## PE 16:0_22:4

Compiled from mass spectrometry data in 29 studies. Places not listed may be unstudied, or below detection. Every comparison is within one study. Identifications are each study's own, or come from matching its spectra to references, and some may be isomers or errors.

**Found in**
- brain (Mus musculus) | 2 studies
- HEK293T cells (Homo sapiens) | 1 study
- iPSC-derived brain organoids (Homo sapiens) | 1 study
- colorectal tumor (Homo sapiens) | 1 study
- breast cancer xenograft (Homo sapiens with Mus musculus) | 1 study
- breast cancer xenograft (Homo sapiens with Mus musculus with Gallus gallus) | 1 study
- LIM1215 cells (Homo sapiens) | 1 study
- NCI-H460 cells (Homo sapiens) | 1 study
- HEC-1-B cells (Homo sapiens) | 1 study
- N/TERT-1 cells (Homo sapiens) | 1 study
- 786-O xenograft tumor (Homo sapiens with Mus musculus) | 1 study
- OVCAR-8 cells (Homo sapiens) | 1 study
- cerebral cortex (Homo sapiens) | 1 study
- corpus callosum (Homo sapiens) | 1 study
- breast cancer cell lines (Homo sapiens) | 1 study
- gastrocnemius muscle (Mus musculus) | 1 study
- medial prefrontal cortex (Mus musculus) | 1 study
- skin wound (Mus musculus) | 1 study
- heart (Mus musculus) | 1 study
- skin (Mus musculus) | 1 study
- inguinal white adipose tissue (Mus musculus) | 1 study
- colon (Mus musculus) | 1 study
- milk (Mus musculus) | 1 study
- blood serum (Mus musculus) | 1 study
- retina (Mus musculus) | 1 study
- liver (Mus musculus) | 1 study
- skeletal muscle satellite cells (Ovis aries) | 1 study
- cardiomyocytes (Rattus norvegicus) | 1 study
- backfat (Sus scrofa) | 1 study

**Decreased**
- human primary triple-negative breast cancer patient-derived xenograft tumour tissue | chick CAM engraftment vs ex vivo slice culture, day 9 | 2.2-fold (n=3)
- biofilm-infected diabetic skin wound tissue of C57BL/6J mice | Rhein hydrogel vs vehicle | 1.6-fold (n=3)